# Metabolites detected in feces of children with sepsis and healthy children (positive-mode LC-MS)

Stool samples from children with sepsis and from age-matched healthy children were extracted with methanol–water and analysed by untargeted reversed-phase liquid chromatography–mass spectrometry in positive ion mode. Fecal metabolites come from diet, host secretions and the metabolism of gut bacteria. This page lists the compounds annotated across all samples together.

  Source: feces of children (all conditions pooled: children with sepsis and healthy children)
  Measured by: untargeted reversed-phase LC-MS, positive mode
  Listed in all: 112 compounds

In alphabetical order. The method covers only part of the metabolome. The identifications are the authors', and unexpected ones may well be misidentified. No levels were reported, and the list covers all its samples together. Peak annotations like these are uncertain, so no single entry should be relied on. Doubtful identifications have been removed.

  1,7-Dimethyluric acid
  1-Methyladenine
  3-Methylxanthine
  4-Guanidinobutanoic acid
  5'-Methylthioadenosine
  5-Hydroxyindoleacetic acid
  7-Ketolithocholic acid
  7-Methylxanthine
  Adenosine
  Ala-Ile
  Ala-Leu
  Ala-Phe
  Arg-Leu
  Arg-Phe
  Asn-Leu
  Asn-Phe
  Asn-Val
  Asp-Ile
  Asp-Leu
  Asp-Phe
  Asp-Val
  Aspartic acid
  Biotin
  Caffeine
  CAR 16:0
  CAR 4:0
  CAR 8:0
  Creatine
  Enterolactone
  Gln-Ala
  Glu-Glu
  Glu-Ile
  Glu-Phe
  Glu-Thr
  Glu-Trp
  Glu-Tyr
  Glu-Val
  Gly-Ile
  Gly-Phe
  Gly-Trp
  Gly-Val
  Guanidoacetic acid
  His-Val
  Hydroxyvalerylcarnitine
  Ile-Arg
  Ile-Leu
  Ile-Pro
  Ile-Thr
  Ile-Trp
  Ile-Tyr
  Ile-Val
  Imidazolepropionic acid
  Indole-3-acetic acid
  Indole-3-propionic acid
  Lactose
  Leu-Glu
  Leu-Ile
  Leu-Lys
  Leu-Trp
  Leu-Tyr
  Leu-Val
  LPC 16:0
  LPC 18:1
  LPE 18:2
  Lys-Leu
  Lys-Thr
  Lys-Val
  Met-Phe
  N-Acetylleucine
  N-Acetylmethionine
  N-Acetylneuraminic acid
  N-Acetylphenylalanine
  N-Acetylvaline
  N1,N12-Diacetylspermine
  N6-Acetyllysine
  Oleoyl ethanolamide
  Ornithine
  Paraxanthine
  Phe-Ala
  Phe-Glu
  Phe-Ile
  Phe-Leu
  Phe-Lys
  Phe-Pro
  Phe-Tyr
  Phe-Val
  Pro-Arg
  Pro-Asp
  Pro-Gln
  Pro-His
  Pro-Ile
  Pro-Lys
  Pro-Met
  Pro-Thr
  Proline
  Pyridoxine
  Pyroglutamic acid
  Riboflavin
  Ser-Leu
  Serotonin
  Sphinganine
  Theobromine
  Thiamine
  Thr-Phe
  Thr-Pro
  Threonine
  Thymine
  Tiglylglycine
  Tryptamine
  Uracil
  Ursodeoxycholic acid
  Xanthine

Bacterial products feature prominently, including the secondary bile acids 7-ketolithocholic and ursodeoxycholic acid, indole-3-propionic acid and imidazolepropionic acid. Caffeine, theobromine, paraxanthine and other methylxanthines reflect dietary intake of cocoa or caffeinated foods, and many short dipeptides are present. Dipeptide names in particular are tentative, since several isomeric sequences share the same mass.